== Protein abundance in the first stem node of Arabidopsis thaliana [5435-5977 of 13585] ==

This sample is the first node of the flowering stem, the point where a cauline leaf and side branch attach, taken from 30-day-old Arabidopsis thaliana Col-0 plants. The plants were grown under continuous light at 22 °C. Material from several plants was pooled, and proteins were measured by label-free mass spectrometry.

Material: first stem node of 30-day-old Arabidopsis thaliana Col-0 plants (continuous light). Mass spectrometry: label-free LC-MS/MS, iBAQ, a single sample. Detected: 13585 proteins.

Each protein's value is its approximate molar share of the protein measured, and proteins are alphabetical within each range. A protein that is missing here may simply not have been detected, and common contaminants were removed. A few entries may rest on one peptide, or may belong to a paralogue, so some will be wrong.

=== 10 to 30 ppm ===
* AAC3 ADP,ATP carrier protein 3, mitochondrial
* AAK6 Adenylate kinase isoenzyme 6 homolog
* ASK1 Shaggy-related protein kinase alpha
* At1g48110 Uncharacterized protein At1g48110
* At1g49390 (thale cress) hypothetical protein
* At1g67950 RRM domain-containing protein
* At1g72340 Translation initiation factor eIF2B subunit alpha
* At1g79390 (thale cress) hypothetical protein
* At2g24330 Uncharacterized protein At2g24330
* At2g33600 CRL2
* At2g39270 Probable adenylate kinase 6, chloroplastic
* At2g39855 Uncharacterized protein
* At2g44820 (thale cress) hypothetical protein
* AT2G45730
* At3g17420 Probable receptor-like protein kinase At3g17420
* At4g01040 Chitinase domain-containing protein 1
* At4g04614 At4g04614
* At4g27900 CCT motif family protein
* At4g29270 Acid phosphatase
* At4g36840 Uncharacterized protein At4g36840
* At4g40042 Signal peptidase complex subunit 1
* At5g24840 tRNA (guanine-N(7)-)-methyltransferase
* At5g24940 Probable protein phosphatase 2C 71
* At5g53860 Uncharacterized protein At5g53860
* AT5G54870
* At5g57950 PDZ domain-containing protein
* At5g66550 Maf-like protein
* CCaP3 Cytosolic calcium-binding protein 3
* CML12 Calmodulin-like protein 12
* CYP71B5 Cytochrome P450 71B5
* DCP2 mRNA-decapping enzyme subunit 2
* DIR13 Dirigent protein 13
* FD2 Ferredoxin-2, chloroplastic
* FT Protein FLOWERING LOCUS T
* GTE4 Transcription factor GTE4
* HSP90-4 Heat shock protein 90-4
* LCB2a Long chain base biosynthesis protein 2a
* LECRKS1 L-type lectin-domain containing receptor kinase S.1
* LIL3.1 Light-harvesting complex-like protein 3 isotype 1, chloroplastic
* MDC12.19 Protein GET4
* MGD1 Monogalactosyldiacylglycerol synthase 1, chloroplastic
* PEP RNA-binding KH domain-containing protein PEPPER
* PP2A5 Serine/threonine-protein phosphatase PP2A-5 catalytic subunit
* RFC1 Replication factor C subunit 1
* RIBA3 Monofunctional riboflavin biosynthesis protein RIBA 3, chloroplastic
* SS2 Starch synthase 2, chloroplastic/amyloplastic
* VIP6 Protein CTR9 homolog
* XPT Xylulose 5-phosphate/phosphate translocator, chloroplastic

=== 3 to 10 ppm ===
* AAP1 Amino acid permease 1
* AATP2 ADP,ATP carrier protein 2, chloroplastic
* ABC1K8 Protein ACTIVITY OF BC1 COMPLEX KINASE 8, chloroplastic
* ABCB27 ABC transporter B family member 27
* ABCC8 ABC transporter C family member 8
* ABCD1 ABC transporter D family member 1
* ABCG13 ABC transporter G family member 13
* ABCI11 ABC transporter I family member 11, chloroplastic
* ACX1.2 Putative peroxisomal acyl-coenzyme A oxidase 1.2
* AE7 Protein AE7
* AERO2 Endoplasmic reticulum oxidoreductin-2
* AGD3 ADP-ribosylation factor GTPase-activating protein AGD3
* AGT3 Alanine--glyoxylate aminotransferase 2 homolog 2, mitochondrial
* AHK4 Histidine kinase 4
* AHL9 AT-hook motif nuclear-localized protein 9
* AHP3 Histidine-containing phosphotransfer protein 3
* AIG2LC AIG2-like protein C
* AK2 Aspartokinase 2, chloroplastic
* AK3 Aspartokinase 3, chloroplastic
* ALA3 Phospholipid-transporting ATPase 3
* APG3 Peptide chain release factor APG3, chloroplastic
* ARAC2 Rac-like GTP-binding protein ARAC2
* ARD4 Acireductone dioxygenase 4
* ARP3 Actin-related protein 3
* ARPC1A Actin-related protein 2/3 complex subunit 1A
* ASG2 Protein ALTERED SEED GERMINATION 2
* At1g03210 Uncharacterized protein
* At1g04555 Transmembrane protein
* At1g05070 At1g05070/T7A14_6
* At1g07470 Uncharacterized protein
* At1g08040 Trimethylguanosine synthase (DUF707)
* At1g09160 Probable protein phosphatase 2C 5
* AT1G10300
* At1g13190 F3F19.21 protein
* At1g13635 DNA glycosylase superfamily protein
* At1g14310 F14L17.7 protein
* At1g14710 (thale cress) hypothetical protein
* At1g15730 At1g15730/F7H2_7
* At1g16700 NADH dehydrogenase [ubiquinone] iron-sulfur protein 8-B, mitochondrial
* At1g18700 DNAJ heat shock N-terminal domain-containing protein
* At1g19240 T29M8.11
* At1g21400 2-oxoisovalerate dehydrogenase subunit alpha 1, mitochondrial
* At1g21480 Exostosin family protein
* At1g23205 (thale cress) hypothetical protein
* At1g23960 UPF0725 protein At1g23960
* AT1G25260
* At1g26320 Zinc-binding dehydrogenase family protein
* At1g26740 Large ribosomal subunit protein bL32m
* At1g27752 Ubiquitin system component Cue protein
* At1g28140 F3H9.20 protein
* At1g28570 GDSL esterase/lipase At1g28570
* At1g28600 GDSL esterase/lipase At1g28600
* At1g30440 BTB/POZ domain-containing protein At1g30440
* At1g30540 N-acetyl-D-glucosamine kinase
* AT1G31490
* At1g43910 AAA-ATPase At1g43910
* At1g45015 MD-2-related lipid recognition domain-containing protein
* At1g47640 BOS complex subunit TMEM147
* At1g47820 (thale cress) hypothetical protein
* At1g48100 Polygalacturonase At1g48100
* At1g48200 At1g48200
* At1g48210 Protein kinase superfamily protein
* At1g48950 Uncharacterized protein
* At1g49920 MuDR family transposase
* At1g50570 At1g50570
* At1g50575 (thale cress) hypothetical protein
* At1g50920 Nucleolar GTP-binding protein 1
* At1g53120 RNA-binding S4 domain-containing protein
* At1g56440 TPR5
* At1g60620 DNA-directed RNA polymerases I and III subunit RPAC1
* At1g61760 Late embryogenesis abundant (LEA) hydroxyproline-rich glycoprotein family
* At1g63820 CCT motif family protein
* At1g65220 W2 domain-containing protein
* At1g66520 Methionyl-tRNA formyltransferase, mitochondrial
* AT1G67510
* AT1G67580
* At1g70190 F20P5.9 protein
* At1g71060 Pentatricopeptide repeat-containing protein At1g71060, mitochondrial
* At1g71070 At1g71070/F23N20_6
* At1g71080 (thale cress) hypothetical protein
* At1g71170 Probable 3-hydroxyisobutyrate dehydrogenase-like 2, mitochondrial
* At1g71350 At1g71350
* At1g73620 Pathogenesis-related thaumatin superfamily protein
* At1g75140 Uncharacterized membrane protein At1g75140
* At1g77122 At1g77122
* At1g77260 Probable methyltransferase PMT10
* At1g78200 Probable protein phosphatase 2C 17
* At1g78800 Alpha-1,3/1,6-mannosyltransferase ALG2
* At1g79720 (thale cress) hypothetical protein
* AT1G80620
* At2g01610 Pectinesterase inhibitor domain-containing protein
* At2g03505 At2g03505
* At2g05790 glucan endo-1,3-beta-D-glucosidase
* At2g15240 At2g15240/F15A23.2
* At2g15270 PRKR-interacting protein 1
* At2g18630 UPF0496 protein At2g18630
* At2g18910 Hydroxyproline-rich glycoprotein family protein
* At2g19780 Cell wall hydroxyproline-rich glycoprotein
* At2g20060 Large ribosomal subunit protein uL4m
* At2g20920 (thale cress) hypothetical protein
* At2g23930 Probable small nuclear ribonucleoprotein G
* At2g24310 TPRXL
* At2g25355 Ribosomal RNA-processing protein 40
* At2g25720 Uncharacterized protein
* At2g25730 Zinc finger FYVE domain protein
* At2g25910 3'-5' exonuclease domain-containing protein / K homology domain-containing protein / KH domain-containing protein
* At2g27500 Glucan endo-1,3-beta-glucosidase 14
* At2g36145 Expressed protein
* At2g37020 Translin family protein
* At2g37240 Thioredoxin-like protein AAED1, chloroplastic
* At2g37990 Ribosome biogenesis regulatory protein homolog
* At2g42310 Uncharacterized protein
* At2g42320 Uncharacterized protein At2g42320
* At2g44200 At2g44200/F6E13.34
* At2g46080 (thale cress) hypothetical protein
* At2g46100 (thale cress) hypothetical protein
* At2g47010 Calcium/calcium/calmodulin-dependent Serine/Threonine-kinase
* At3g01590 glucose-6-phosphate 1-epimerase
* AT3G01740
* At3g02710 ARM repeat superfamily protein
* At3g03010 peptidyl-tRNA hydrolase
* At3g03040 F-box protein At3g03040
* At3g03060 AAA+ ATPase domain-containing protein
* At3g04010 glucan endo-1,3-beta-D-glucosidase
* At3g05070 At3g05070
* At3g05180 GDSL esterase/lipase At3g05180
* At3g05625 At3g05625
* At3g05850 (thale cress) hypothetical protein
* At3g06330 RING/U-box superfamily protein
* At3g06610 DNA-binding enhancer protein-like protein
* AT3G06670
* At3g07660 Flocculation protein (DUF1296)
* At3g08620 KH domain-containing protein At3g08620
* At3g13150 Pentatricopeptide repeat-containing protein At3g13150
* At3g14620 Putative cytochrome P450
* At3g15180 ARM repeat superfamily protein
* At3g15590 Pentatricopeptide repeat-containing protein At3g15590, mitochondrial
* At3g17160 At3g17160
* At3g18230 Uncharacterized protein At3g18230
* At3g18430 Calcineurin b subunit (Protein phosphatase 2b regulatory subunit)-like protein
* At3g18760 Translation elongation factor EF1B/ribosomal protein S6 family protein
* At3g20800 Cell differentiation protein RCD1 homolog
* At3g21360 Clavaminate synthase-like protein At3g21360
* At3g22220 HAT transposon superfamily
* At3g22980 Elongation factor-like 1
* At3g23760 (thale cress) hypothetical protein
* At3g24180 Non-lysosomal glucosylceramidase
* At3g25150 AT3g25150/MJL12_9
* At3g27325 GPI inositol-deacylase
* At3g27340 Myb domain protein
* At3g29635 Anthocyanin acyltransferase-like protein
* At3g42630 Pentatricopeptide repeat-containing protein At3g42630
* AT3G42850
* At3g44150 Expp1 protein
* AT3G44850
* At3g46630 Uncharacterized protein
* At3g48460 GDSL esterase/lipase At3g48460
* At3g49330 Pectinesterase inhibitor domain-containing protein
* At3g49601 Pre-mRNA-splicing factor
* At3g51070 Probable methyltransferase PMT27
* AT3G52660
* At3g53560 Uncharacterized protein
* At3g53650 Histone H2B.8
* AT3G55190
* At3g55290 (thale cress) hypothetical protein
* AT3G56010
* At3g56120 tRNA (guanine(37)-N(1))-methyltransferase 1
* At3g56360 DUF7804 domain-containing protein
* AT3G56750
* At3g59650 Large ribosomal subunit protein mL43
* At3g60510 3-hydroxyisobutyryl-CoA hydrolase-like protein 1, mitochondrial
* At3g61210 (thale cress) hypothetical protein
* At3g62240 Putative zinc-finger protein
* At3g62920 (thale cress) hypothetical protein
* At4g00560 NAD(P)-binding Rossmann-fold superfamily protein
* At4g05090 Putative 3'(2'),5'-bisphosphate nucleotidase, mitochondrial
* AT4G10030
* At4g10955 GDSL esterase/lipase At4g10955
* At4g11270 Uncharacterized protein At4g11270
* At4g15520 tRNA/rRNA methyltransferase SpoU type domain-containing protein
* At4g15770 At4g15770
* At4g16765 2-oxoglutarate (2OG) and Fe(II)-dependent oxygenase superfamily protein
* At4g18230 UDP-N-acetylglucosamine transferase subunit ALG14
* At4g20930 Probable 3-hydroxyisobutyrate dehydrogenase, mitochondrial
* At4g21570 Organic solute transporter ostalpha protein (DUF300)
* At4g22290 (thale cress) hypothetical protein
* At4g24130 (thale cress) hypothetical protein
* At4g24270 RRM domain-containing protein
* At4g25180 At4g25180
* At4g26650 HnRNP-like protein
* At4g30250 AAA-ATPase At4g30250
* AT4G30720
* At4g31115 DUF1997 family protein, putative (DUF1997)
* At4g31570 Nucleoporin
* At4g32680 Transmembrane protein
* At4g36680 Small ribosomal subunit protein mL103 (rPPR7)
* At4g36960 RRM domain-containing protein
* At4g38150 Pentatricopeptide repeat-containing protein At4g38150
* At4g38370 Phosphoglycerate mutase family protein
* At4g38550 Phospholipase-like protein (PEARLI 4) family protein
* At4g38890 tRNA-dihydrouridine(47) synthase [NAD(P)(+)]-like
* At5g03900 Uncharacterized protein At5g03900, chloroplastic
* At5g08650 Translation factor GUF1 homolog, chloroplastic
* At5g09880 Splicing factor-like protein
* At5g09890 non-specific serine/threonine protein kinase
* At5g10020 Probable inactive receptor kinase At5g10020
* At5g10950 Tudor/PWWP/MBT superfamily protein
* At5g11500 NFACT RNA-binding domain-containing protein
* At5g11700 Uncharacterized protein At5g11700
* At5g11730 At5g11730
* At5g15270 RNA-binding KH domain-containing protein
* At5g16150 Plastidic glucose transporter 4
* At5g16210 AT5g16210/T21H19_130
* At5g17010 D-xylose-proton symporter-like 2
* At5g17060 ADP-ribosylation factor
* At5g18460 Neprosin PEP catalytic domain-containing protein
* AT5G18790
* At5g19590 (thale cress) hypothetical protein
* At5g22040 At5g22040
* At5g23510 Uncharacterized protein
* At5g26110 non-specific serine/threonine protein kinase
* At5g28910 Alpha-(1,6)-fucosyltransferase
* At5g38220 Serine aminopeptidase S33 domain-containing protein
* At5g38840 FHA domain-containing protein
* At5g41050 (thale cress) hypothetical protein
* At5g47330 Uncharacterized protein
* At5g47800 BTB/POZ domain-containing protein At5g47800
* AT5G47950
* At5g48970 Mitochondrial thiamine diphosphate carrier 2
* At5g49110 Fanconi anemia group I-like protein
* At5g49930 Uncharacterized protein At5g49930
* At5g50840 Alpha-taxilin-like protein
* At5g51840 RAB6-interacting golgin
* At5g51950 Uncharacterized protein At5g51950
* AT5G55210
* At5g57170 L-dopachrome isomerase
* At5g58200 Phosphoesterase
* At5g58410 E3 ubiquitin-protein ligase listerin
* At5g58950 At5g58950
* At5g61530 Uncharacterized Rho GTPase-activating protein At5g61530
* At5g62340 (thale cress) hypothetical protein
* AT5G62720
* AT5G63040
* At5g63440 UPF0235 protein At5g63440
* At5g64160 (thale cress) hypothetical protein
* At5g65170 VQ domain-containing protein
* At5g65960 Uncharacterized protein
* At5g66810 CTLH domain-containing protein
* ATG7 Ubiquitin-like modifier-activating enzyme atg7
* ATG8F Autophagy-related protein 8f
* ATP1 Probable pterin-4-alpha-carbinolamine dehydratase, chloroplastic
* ATP23 Mitochondrial inner membrane protease ATP23
* ATXR2 Histone-lysine N-methyltransferase ATXR2
* AUG4 AUGMIN subunit 4
* B''ALPHA Serine/threonine protein phosphatase 2A regulatory subunit B''alpha
* BHLH70 Transcription factor bHLH70
* BIM2 Transcription factor BIM2
* BSK3 Serine/threonine-protein kinase BSK3
* BZIP30 bZIP transcription factor 30
* CAM1
* CAMTA6 Calmodulin-binding transcription activator 6
* CAR11 Protein C2-DOMAIN ABA-RELATED 11
* CBP60C Calmodulin-binding protein 60 C
* CBSDUF6 DUF21 domain-containing protein At4g33700
* CCB3 Protein COFACTOR ASSEMBLY OF COMPLEX C SUBUNIT B CCB3, chloroplastic
* CDC48E Cell division control protein 48 homolog E
* CDC73 Protein CDC73 homolog
* CDS2 Phosphatidate cytidylyltransferase 2
* CLPF Clp protease adapter protein ClpF, chloroplastic
* COX17-2 Cytochrome c oxidase copper chaperone 2
* COX6B-3 Cytochrome c oxidase subunit 6b-3
* CPK24 Calcium-dependent protein kinase 24
* CPP1 Protein CHAPERONE-LIKE PROTEIN OF POR1, chloroplastic
* CRK17 Cysteine-rich receptor-like protein kinase 17
* CRR6 Protein CHLORORESPIRATORY REDUCTION 6, chloroplastic
* CRWN2 Protein CROWDED NUCLEI 2
* CSLC6 Probable xyloglucan glycosyltransferase 6
* CYCH1-1 Cyclin-H1-1
* CYP65 Peptidyl-prolyl cis-trans isomerase CYP65
* CYP71B12 Cytochrome P450 71B12
* CYP71B7 Cytochrome P450 71B7
* CYSTM8 Protein CYSTEINE-RICH TRANSMEMBRANE MODULE 8
* D14 Strigolactone esterase D14
* DDB1B DNA damage-binding protein 1b
* DELTA-ADR AP-3 complex subunit delta
* DGR1 Protein DUF642 L-GALACTONO-1,4-LACTONE-RESPONSIVE GENE 1
* DHFS Dihydrofolate synthetase
* DOF3.1 Dof zinc finger protein DOF3.1
* DOT2 SART-1 family protein DOT2
* DPB2 DNA polymerase epsilon subunit B
* DPMS1 Dolichol-phosphate mannosyltransferase subunit 1
* DRM1 Dormancy-associated protein 1
* EAP3 Protein ENDOPLASMIC RETICULUM-ARRESTED PEN3
* EC1.4 Egg cell-secreted protein 1.4
* EIF4B3 Eukaryotic translation initiation factor 4B3
* ELP4 Elongator complex protein 4
* EML Embryogenesis-like protein
* ERDJ3A DnaJ protein ERDJ3A
* EXA1 Protein ESSENTIAL FOR POTEXVIRUS ACCUMULATION 1
* EYA Protein phosphatase EYA
* FACE1 CAAX prenyl protease 1 homolog
* FAR6 Fatty acyl-CoA reductase 6, chloroplastic
* FHA2 FHA domain-containing protein FHA2
* FHY1 Flavin mononucleotide hydrolase 1, chloroplatic
* FLA4 Fasciclin-like arabinogalactan protein 4
* FOLB1 Dihydroneopterin aldolase 1
* FPGS2 Folylpolyglutamate synthase
* FPP5 Filament-like plant protein 5
* FPP6 Filament-like plant protein 6
* FPS2 Farnesyl pyrophosphate synthase 2
* FTIP3 FT-interacting protein 3
* FTSHI1 Probable inactive ATP-dependent zinc metalloprotease FTSHI 1, chloroplastic
* GAUT13 Probable galacturonosyltransferase 13
* GAUT4 Probable galacturonosyltransferase 4
* GAUT7 Probable galacturonosyltransferase 7
* GCP2 Gamma-tubulin complex component 2
* GH3.3 Indole-3-acetic acid-amido synthetase GH3.3
* GLO3 Peroxisomal (S)-2-hydroxyacid oxidase GLO3
* GLP9 Germin-like protein subfamily 1 member 8
* GN ARF guanine-nucleotide exchange factor GNOM
* GNA1 Glucosamine 6-phosphate N-acetyltransferase
* GOLS2 Galactinol synthase 2
* GPA1 Guanine nucleotide-binding protein alpha-1 subunit
* GRP3S Glycine-rich protein 3 short isoform
* GSTT3 Glutathione S-transferase T3
* GT-2 Trihelix transcription factor GT-2
* GULLO6 Probable L-gulonolactone oxidase 6
* HDT4 Histone deacetylase HDT4
* HINT4 Bifunctional adenosine 5'-phosphosulfate phosphorylase/adenylylsulfatase HINT4
* HOS1 E3 ubiquitin-protein ligase HOS1
* HPGT2 Hydroxyproline O-galactosyltransferase HPGT2
* HPR3 Glyoxylate/hydroxypyruvate reductase HPR3
* HSCB Iron-sulfur cluster co-chaperone protein HscB homolog
* HSFA1B Heat stress transcription factor A-1b
* HXK3 Hexokinase-3
* IDN2 Protein INVOLVED IN DE NOVO 2
* IGMT5 Indole glucosinolate O-methyltransferase 5
* ILL3 IAA-amino acid hydrolase ILR1-like 3
* ILL6 IAA-amino acid hydrolase ILR1-like 6
* IP5P3 Type IV inositol polyphosphate 5-phosphatase 3
* IQD29 Protein IQ-DOMAIN 29
* IQD30 Protein IQ-DOMAIN 30
* JAR1 Jasmonoyl--L-amino acid synthetase JAR1
* KAKU4 Protein KAKU4
* KAS 3-oxoacyl-[acyl-carrier-protein] synthase, mitochondrial
* KCS3 3-ketoacyl-CoA synthase 3
* KEG E3 ubiquitin-protein ligase KEG
* KIN14D Kinesin-like protein KIN-14D
* KPHMT2 3-methyl-2-oxobutanoate hydroxymethyltransferase 2, mitochondrial
* LARP1C La-related protein 1C
* LCY1 Lycopene beta cyclase, chloroplastic
* LFR Armadillo repeat-containing protein LFR
* LIG1 DNA ligase 1
* LPEAT1 Lysophospholipid acyltransferase LPEAT1
* LPXC5
* LSG1-1 GTPase LSG1-1
* LSG1-2 GTPase LSG1-2
* LSH5 Protein LIGHT-DEPENDENT SHORT HYPOCOTYLS 5
* MAA3 Probable helicase MAGATAMA 3
* MAMYB Transcription factor MAMYB
* MAP65-6 65-kDa microtubule-associated protein 6
* MAPR4 Membrane-associated progesterone-binding protein 4
* MBD6 Methyl-CpG-binding domain-containing protein 6
* MEB1 Membrane protein of ER body 1
* MED19A Mediator of RNA polymerase II transcription subunit 19a
* MEMB11 Membrin-11
* MES14 Putative methylesterase 14, chloroplastic
* MES9 Methylesterase 9
* Mge1 GrpE protein homolog 1, mitochondrial
* MINE1 Cell division topological specificity factor homolog, chloroplastic
* MOB1A MOB kinase activator-like 1A
* MOS1 Protein MODIFIER OF SNC1 1
* MPK16 Mitogen-activated protein kinase 16
* MPK2 Mitogen-activated protein kinase 2
* MPK7 Mitogen-activated protein kinase 7
* MTN2 5'-methylthioadenosine/S-adenosylhomocysteine nucleosidase
* NADK2 NAD kinase 2, chloroplastic
* NANA Aspartic proteinase NANA, chloroplast
* NFD5 Small ribosomal subunit protein mS77 (rPPR2)
* NHX1 Sodium/hydrogen exchanger 1
* NIP6-1 Aquaporin NIP6-1
* NOB1 RNA-binding NOB1-like protein
* NPC4 Non-specific phospholipase C4
* NPSN11 Novel plant SNARE 11
* NPY5 Phototropic-responsive NPH3 family protein NPY5
* NSI GCN5-related N-acetyltransferase 2, chloroplastic
* NUP160 Nuclear pore complex protein NUP160
* NUP205 Nuclear pore complex protein NUP205
* NUP96 Nuclear pore complex protein NUP96
* OPR2 12-oxophytodienoate reductase 2
* OR Protein ORANGE, chloroplastic
* PAD2 Proteasome subunit alpha type-7-B
* PAD4 Lipase-like PAD4
* PAGR Protein PECTIC ARABINOGALACTAN SYNTHESIS-RELATED
* PAH2 Phosphatidate phosphatase PAH2
* PAP11 Probable plastid-lipid-associated protein 11, chloroplastic
* PAP15 Purple acid phosphatase 15
* PAP29 Probable inactive purple acid phosphatase 29
* PAT13 Probable protein S-acyltransferase 13
* PBL16 Probable serine/threonine-protein kinase PBL16
* PDIL1-5 Protein disulfide isomerase-like 1-5
* PDL2 Pterin-4-alpha-carbinolamine dehydratase 2, mitochondrial
* PDLP1 Plasmodesmata-located protein 1
* PER10 Peroxidase 10
* PER44 Peroxidase 44
* PER54 Peroxidase 54
* PGL1 Probable 6-phosphogluconolactonase 1
* PHB4 Prohibitin-4, mitochondrial
* PI4KA1 Phosphatidylinositol 4-kinase alpha 1
* PLM Protein PHLOEM UNLOADING MODULATOR
* PLT5 Polyol transporter 5
* PME8 Probable pectinesterase 8
* PNC1 Peroxisomal adenine nucleotide carrier 1
* PNSB4 Photosynthetic NDH subunit of subcomplex B 4, chloroplastic
* PNSL2 Photosynthetic NDH subunit of lumenal location 2, chloroplastic
* PNSL3 Photosynthetic NDH subunit of lumenal location 3, chloroplastic
* PP16-1 16 kDa phloem protein 1
* PPC3 Phosphoenolpyruvate carboxylase 3
* PROPEP1 Precursor of elicitor peptide 1
* PRP40A Pre-mRNA-processing protein 40A
* PRT1 E3 ubiquitin-protein ligase PRT1
* PSA3 Photosystem I assembly factor PSA3, chloroplastic
* PTAC12 Protein PLASTID TRANSCRIPTIONALLY ACTIVE 12, chloroplastic
* PUB42 Putative U-box domain-containing protein 42
* PURU1 Formyltetrahydrofolate deformylase 1, mitochondrial
* RABA6A Ras-related protein RABA6a
* RBL4 RHOMBOID-like protein 4
* RBM25 RNA-binding motif protein 25
* RFC2 Replication factor C subunit 2
* RH5 DEAD-box ATP-dependent RNA helicase 5
* RH52 DEAD-box ATP-dependent RNA helicase 52
* RPI1 Probable ribose-5-phosphate isomerase 1
* RPL24C Probable ribosome biogenesis protein RLP24
* RPL35C Large ribosomal subunit protein uL29x
* RPL7A Large ribosomal subunit protein uL30z
* RPN3B 26S proteasome non-ATPase regulatory subunit 3 homolog B
* RPN8B 26S proteasome non-ATPase regulatory subunit 7 homolog B
* RPT6B 26S proteasome regulatory subunit 8 homolog B
* RS31 Serine/arginine-rich splicing factor RS31
* RWA4 Protein REDUCED WALL ACETYLATION 4
* S40-1 Protein S40-1
* SAC1 Phosphatidylinositol-3-phosphatase SAC1
* SAC8 Phosphoinositide phosphatase SAC8
* SAE1A SUMO-activating enzyme subunit 1A
* SAMC2 Probable S-adenosylmethionine carrier 2, chloroplastic
* SBH1 Sphinganine C4-monooxygenase 1
* SBT2.5 Subtilisin-like protease SBT2.5
* SCL33 Serine/arginine-rich SC35-like splicing factor SCL33
* SCRL27 Defensin-like protein 229
* SDH3-1
* SEC1A Berberine bridge enzyme-like 1
* SECE1 Preprotein translocase subunit SECE1
* SNX2B Sorting nexin 2B
* SOT11 Cytosolic sulfotransferase 11
* SQD2 Sulfoquinovosyl transferase SQD2
* SQS1 Squalene synthase 1
* SRK2C Serine/threonine-protein kinase SRK2C
* SRX Sulfiredoxin, chloroplastic/mitochondrial
* SS3 Starch synthase 3, chloroplastic/amyloplastic
* STA1 Protein STABILIZED1
* STM Homeobox protein SHOOT MERISTEMLESS
* STR4A Rhodanese-like domain-containing protein 4A, chloroplastic
* SULTR1;1 Sulfate transporter 1.1
* SWEET17 Bidirectional sugar transporter SWEET17
* SWEETIE Protein SWEETIE
* TEB Protein TEEBE
* THA1 Low-specificity L-threonine aldolase 1
* THG1 tRNA(His) guanylyltransferase 1
* TIM22-3 Mitochondrial import inner membrane translocase subunit TIM22-3
* TKPR2 Tetraketide alpha-pyrone reductase 2
* TNO1 Trans-Golgi network-localized SYP41-interacting protein 1
* TOPP3 Serine/threonine-protein phosphatase PP1 isozyme 3
* TOR Serine/threonine-protein kinase TOR
* TPS10 Probable alpha,alpha-trehalose-phosphate synthase [UDP-forming] 10
* TYW1 S-adenosyl-L-methionine-dependent tRNA 4-demethylwyosine synthase
* UGT73B2 UDP-glucosyl transferase 73B2
* UGT75D1 UDP-glycosyltransferase 75D1
* UGT86A2 UDP-glycosyltransferase 86A2
* UGT87A2 UDP-glycosyltransferase 87A2
* UGT90A2 UDP-glycosyltransferase 90A2
* UMK2 Probable UMP-CMP kinase 2
* UPF3 Regulator of nonsense transcripts UPF3
* VCC Protein VASCULATURE COMPLEXITY AND CONNECTIVITY
* VRN1 B3 domain-containing transcription factor VRN1
* WDR26 WD repeat-containing protein 26 homolog
* WIP3 WPP domain-interacting protein 3
* WIT2 WPP domain-interacting tail-anchored protein 2
* XI-E Myosin-11
* XRCC4 DNA repair protein XRCC4
* XRN4 5'-3' exoribonuclease 4
* XTH20 Xyloglucan endotransglucosylase/hydrolase protein 20
* XTH8 Probable xyloglucan endotransglucosylase/hydrolase protein 8
* XXT1 Xyloglucan 6-xylosyltransferase 1
* ycf2-A Protein Ycf2
* ZIP11 Zinc transporter 11